# PC 16:1_18:2

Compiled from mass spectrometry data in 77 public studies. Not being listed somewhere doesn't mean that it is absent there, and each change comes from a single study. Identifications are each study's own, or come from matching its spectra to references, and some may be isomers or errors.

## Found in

• blood serum (Mus musculus)  7 studies
• liver (Mus musculus)  7 studies
• blood plasma (Homo sapiens)  6 studies
• blood serum (Homo sapiens)  5 studies
• blood plasma (Mus musculus)  3 studies
• cultured cells (Candida albicans)  2 studies
• whole organism (Aphis gossypii)  1 study
• seed (Arabidopsis thaliana)  1 study
• rectal contents (Bos taurus)  1 study
• liver (Canis lupus familiaris)  1 study
• kidney marrow (Danio rerio)  1 study
• whole adult (Drosophila melanogaster)  1 study
• head (Drosophila melanogaster)  1 study
• whole body (Drosophila melanogaster)  1 study
• HCT116 cells (Homo sapiens)  1 study
• blood (Homo sapiens)  1 study
• bronchoalveolar lavage fluid (Homo sapiens with Mycoplasma pneumoniae)  1 study
• HEK293T cells (Homo sapiens)  1 study
• iPSC-derived brain organoids (Homo sapiens)  1 study
• breast cancer xenograft (Homo sapiens with Mus musculus)  1 study
• breast cancer xenograft (Homo sapiens with Mus musculus with Gallus gallus)  1 study
• LIM1215 cells (Homo sapiens)  1 study
• HEC-1-B cells (Homo sapiens)  1 study
• 786-O xenograft tumor (Homo sapiens with Mus musculus)  1 study
• bronchial epithelial lining fluid (Homo sapiens)  1 study
• sputum (Homo sapiens)  1 study
• gingiva (Homo sapiens)  1 study
• PANC-1 cells (Homo sapiens)  1 study
• larva (Lysiphlebia japonica)  1 study
• pupa (Lysiphlebia japonica)  1 study
• gastrocnemius muscle (Mus musculus)  1 study
• lung (Mus musculus)  1 study
• feces (Mus musculus)  1 study
• feces (Mus musculus with Romboutsia ilealis)  1 study
• heart left ventricle (Mus musculus)  1 study
• skin wound (Mus musculus)  1 study
• spleen B cells (Mus musculus)  1 study
• skeletal muscle (Mus musculus)  1 study
• colon (Mus musculus)  1 study
• milk (Mus musculus)  1 study
• liver tumor (Mus musculus)  1 study
• subcutaneous adipose tissue (Mus musculus)  1 study
• epididymal white adipose tissue (Mus musculus)  1 study
• visceral white adipose tissue (Mus musculus)  1 study
• heart (Mus musculus)  1 study
• kidney (Mus musculus)  1 study
• eye (Mus musculus)  1 study
• bone marrow-derived megakaryocytes (Mus musculus)  1 study
• retina (Mus musculus)  1 study
• colon contents (Mus musculus)  1 study
• colon contents (Mus musculus with Trichinella spiralis)  1 study
• alveolar macrophages (Mus musculus)  1 study
• left ventricle (Papio anubis)  1 study
• blood serum (Rattus norvegicus)  1 study
• cardiomyocytes (Rattus norvegicus)  1 study
• leaf (Solanum tuberosum with Phytophthora infestans)  1 study
• cecal content (Sus scrofa)  1 study
• backfat (Sus scrofa)  1 study
• liver (Sus scrofa)  1 study
• larva (Tenebrio molitor)  1 study
• blubber (Tursiops truncatus)  1 study

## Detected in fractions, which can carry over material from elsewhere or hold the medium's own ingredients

• flight muscle, mitochondria (Drosophila melanogaster)  1 study

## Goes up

• acute GvHD onset vs no GvHD, both after allogeneic stem cell transplant [EDTA blood plasma of adults]: 1.8x (n=12)
• transplant recipients without GvHD (day 90) vs healthy sibling donors [EDTA blood plasma of adults]: 1.5x (n=31)
• transplant recipients at acute GvHD onset vs healthy sibling donors [EDTA blood plasma of adults]: 2.8x (n=12)
• AM580 vs untreated, both MERS-CoV infected (24 h) [human Calu-3 lung adenocarcinoma cells]: 4.2x (n=4)
• P. infestans 96 hpi vs before inoculation, susceptible cultivar Favorita [leaves of potato (Solanum tuberosum) plantlets]: 8.5x (n=6)
• high sugar diet (7 days) vs control diet, both fasted [bodies (thorax and abdomen) of adult male Drosophila melanogaster (w1118CS)]: 1.7x (n=5)
• high sugar diet (7 days) vs control diet, both refed with glucose [bodies (thorax and abdomen) of adult male Drosophila melanogaster (w1118CS)]: 1.9x (n=5)

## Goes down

• high-MUFA diet vs low-fat diet, both at room temperature [interscapular brown adipose tissue of mice]: 1.5x (n=5)
• MERS-CoV infection (24 h) vs mock [human Calu-3 lung adenocarcinoma cells]: 4.5x (n=4)
• high-fat diet vs normal control chow [kidneys of 8-month-old female C57BL/6J mice]: 1.9x (n=3)
• high-fat diet vs standard diet, wild type [liver of adult male C57BL/6J mice]: 2.4x (n=5)
• high-fat diet vs standard diet, NQO1 transgenic [liver of adult male C57BL/6J mice]: 1.9x (n=5)